**Metabolites detected in human blood plasma by positive-mode untargeted LC-MS**

Plasma from Chinese adults with early primary angle-closure glaucoma and from healthy controls was profiled together by untargeted reverse-phase liquid chromatography–mass spectrometry. In primary angle-closure glaucoma, the iris obstructs the eye's drainage angle, which raises intraocular pressure and leads to loss of retinal ganglion cells. This list gives compounds identified in positive ionization mode, which favours amines, amino acids and other readily protonated molecules, for all participants together.

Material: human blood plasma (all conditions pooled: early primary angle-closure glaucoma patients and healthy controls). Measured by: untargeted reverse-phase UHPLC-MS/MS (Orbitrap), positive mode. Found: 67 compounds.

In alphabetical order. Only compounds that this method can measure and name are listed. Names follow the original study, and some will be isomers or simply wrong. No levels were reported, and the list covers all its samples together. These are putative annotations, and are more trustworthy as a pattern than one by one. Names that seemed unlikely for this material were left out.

1,5-Anhydroglucitol
1-Methyladenosine
1-Methylguanosine
1-Methylhistidine
4-Hydroxyproline
alpha-Linolenic acid
Arachidonic acid
Arginine
CAR 10:0
CAR 12:0
CAR 14:0
CAR 16:0
CAR 18:0
CAR 18:1
CAR 18:2
CAR 2:0
CAR 4:0
CAR 8:0
Carnitine
Choline
Citrulline
Cortisol
Cortisone
Cotinine
Creatine
Creatinine
Dehydroepiandrosterone
Ergothioneine
FA 20:3
FA 22:6
gamma-Glu-Ala
gamma-Glu-Leu
gamma-Glu-Phe
gamma-Glu-Tyr
Glutamine
Glutarylcarnitine
Glycerophosphocholine
Guanidoacetic acid
Hippuric acid
Histidine
Homoarginine
Indole-3-acetic acid
Inosine
Isovalerylcarnitine
Kynurenic acid
Kynurenine
Leucine
LPC 14:0
LPC 16:0
LPE 18:0
Lysine
Methionine
Methionine sulfoxide
N2,N2-Dimethylguanosine
Ornithine
Pantothenic acid
Phenylalanine
Pipecolic acid
Pro-Hyp
Proline
Pseudouridine
Pyroglutamic acid
Retinol
Sphingosine
Trigonelline
Tryptophan
Valine

Amino acids and their derivatives are prominent, including urea-cycle intermediates such as arginine, ornithine and citrulline, along with a series of acylcarnitines from acetylcarnitine (CAR 2:0) to long-chain species and several gamma-glutamyl dipeptides. Cotinine, a nicotine metabolite, points to tobacco exposure in at least some donors. Ergothioneine and trigonelline come from the diet. Patients and controls are pooled, so the list shows what is present in plasma rather than what differs with disease.